CAR 10:0;OH

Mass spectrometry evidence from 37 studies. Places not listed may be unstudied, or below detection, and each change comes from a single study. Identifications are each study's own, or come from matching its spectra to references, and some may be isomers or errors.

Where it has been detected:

- blood plasma (Homo sapiens) | 10 studies
- blood serum (Homo sapiens) | 6 studies
- blood serum (Mus musculus) | 3 studies
- urine (Homo sapiens) | 2 studies
- feces (Homo sapiens) | 2 studies
- blood plasma (Mus musculus) | 2 studies
- liver (Mus musculus) | 2 studies
- brain (Mus musculus) | 2 studies
- colostrum (Homo sapiens) | 1 study
- patient-derived xenograft tumor (Homo sapiens with Mus musculus) | 1 study
- breast tumor (Homo sapiens) | 1 study
- meconium (Homo sapiens) | 1 study
- glioblastoma xenograft (Homo sapiens with Mus musculus) | 1 study
- pancreas (Homo sapiens) | 1 study
- Panc 10.05 cells (Homo sapiens) | 1 study
- colon (Macaca fascicularis) | 1 study
- gastrocnemius muscle (Mus musculus) | 1 study
- stomach (Mus musculus) | 1 study
- epididymal white adipose tissue (Mus musculus) | 1 study
- skeletal muscle (Mus musculus) | 1 study
- visceral white adipose tissue (Mus musculus) | 1 study
- prostate (Mus musculus) | 1 study
- placenta (Mus musculus) | 1 study
- fetal serum (Mus musculus) | 1 study
- quadriceps muscle (Mus musculus) | 1 study
- striatum (Mus musculus) | 1 study
- blood serum (Ovis aries) | 1 study
- blood serum (Rattus norvegicus) | 1 study
- heart (Sus scrofa) | 1 study

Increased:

- calorie restriction (fasted overnight) vs ad libitum feeding (not fasted) [blood serum of 87-week-old female C57BL/6J mice]: 1.7x (n=8)
- high-fat diet vs standard diet, wild type [liver of adult male C57BL/6J mice]: 3.7x (n=5)
- high-fat diet vs standard diet, NQO1 transgenic [liver of adult male C57BL/6J mice]: 5.2x (n=5)
- IACS-010759 vs untreated, IACS-responsive PDX [xenografts in Swiss nude mice of an IACS-010759-responsive patient-derived ER+ breast cancer bone metastasis model]: 3.2x (n=5)
- high-fat diet vs standard diet, wild type [skeletal muscle of adult male C57BL/6J mice]: 2.3x (n=5)
- high-fat diet vs standard diet, NQO1 transgenic [skeletal muscle of adult male C57BL/6J mice]: 2.9x (n=5)

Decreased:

- treatment-non-responsive rheumatoid arthritis vs healthy [blood plasma of adults]: 1.5x (n=10)
- PDAC tumor vs non-tumor pancreatic tissue [pancreatic tissue from patients with pancreatic ductal adenocarcinoma]: 1.8x (n=33)
- Hi-MYC vs wild type, both on high-fat diet [dorsolateral prostate lobes of 24-week-old FVB mice]: 1.6x (n=6)